Title: Met-Asn

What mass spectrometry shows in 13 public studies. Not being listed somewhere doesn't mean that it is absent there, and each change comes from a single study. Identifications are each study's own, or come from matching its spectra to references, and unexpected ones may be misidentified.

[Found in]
feces (Mus musculus) — 2 studies
liver (Eleutheronema tetradactylum) — 1 study
cecal contents (Gallus gallus) — 1 study
AGS cells (Homo sapiens) — 1 study
intestinal contents (Mus musculus) — 1 study
intestine (Mus musculus) — 1 study
gut contents (Mus musculus) — 1 study
NIH-3T3 cells (Mus musculus) — 1 study
cultured cells (Streptomyces virginiae) — 1 study

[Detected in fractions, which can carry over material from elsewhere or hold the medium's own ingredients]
cell suspension culture, soluble fraction (Arabidopsis thaliana) — 1 study
cultured cells, culture medium (Enterococcus faecium) — 1 study
cultured cells, extracellular vesicles (Shewanella oneidensis) — 1 study

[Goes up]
confrontation culture with fungal pathogen vs KH13 grown alone — mycelium of Streptomyces strain KH13 (Streptomyces virginiae) scraped from CPDA plates — 2.3-fold (n=3)